# Escherichia coli BW25113 metabolite pools during growth on pyruvate versus glucose

Escherichia coli K-12 strain BW25113 was grown in shake flasks in M9 minimal medium with either pyruvate or glucose as the sole carbon source and sampled in exponential phase. Pyruvate enters central metabolism below glycolysis, so sugar phosphates must be made by gluconeogenesis. Primary metabolites were quantified by targeted HILIC LC-MS/MS against a uniformly 13C-labelled E. coli extract as internal standard.

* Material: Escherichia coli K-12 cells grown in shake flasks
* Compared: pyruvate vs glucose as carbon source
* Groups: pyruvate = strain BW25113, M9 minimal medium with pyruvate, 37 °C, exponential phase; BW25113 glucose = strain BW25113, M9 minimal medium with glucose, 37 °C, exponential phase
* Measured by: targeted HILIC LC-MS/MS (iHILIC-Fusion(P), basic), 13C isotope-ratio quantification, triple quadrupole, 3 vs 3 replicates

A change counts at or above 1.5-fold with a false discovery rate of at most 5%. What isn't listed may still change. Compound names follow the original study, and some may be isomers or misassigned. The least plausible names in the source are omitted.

Of 74 compounds tested, 11 were higher and 11 lower in “pyruvate” than in “BW25113 glucose”.

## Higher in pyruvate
* N-Acetylputrescine  5.5-fold, 3/3 agree
* Ala-Ala  3-fold, 3/3 agree
* Pantothenic acid  2.5-fold, 3/3 agree
* 2,3-Dihydroxy-3-methylvaleric acid  2.4-fold, 3/3 agree
* 2-Oxoglutaric acid  2.4-fold, 3/3 agree
* gamma-Glu-Cys  1.9-fold, 3/3 agree
* Histidinol  1.8-fold, 3/3 agree
* Inosine  1.7-fold, 3/3 agree
* Alanine  1.6-fold, 3/3 agree
* Ketoleucine  1.6-fold, 3/3 agree
* Hypoxanthine  1.5-fold, 3/3 agree

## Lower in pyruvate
* Pentose phosphate  7.1-fold, 3/3 agree
* 5-Aminoimidazole ribonucleotide  3.7-fold, 3/3 agree
* Carbamoylaspartic acid  2.2-fold, 3/3 agree
* Dihydroorotic acid  2.2-fold, 3/3 agree
* Sedoheptulose 7-phosphate  2-fold, 3/3 agree
* dCMP  1.9-fold, 3/3 agree
* Isopentenyl pyrophosphate or Dimethylallyl pyrophosphate  1.9-fold, 3/3 agree
* Glucosamine phosphate  1.9-fold, 3/3 agree
* dTDP  1.7-fold, 3/3 agree
* N-Acetylglutamic acid  1.7-fold, 3/3 agree
* FAD  1.5-fold, 3/3 agree

Alanine and alanyl-alanine are higher on pyruvate, which fits pyruvate's direct transamination to alanine. Pentose phosphate and sedoheptulose 7-phosphate are lower, as are the pyrimidine precursors carbamoylaspartate and dihydroorotate, in line with sugar phosphates being made by gluconeogenesis. Cells on pyruvate also grew more slowly than on glucose.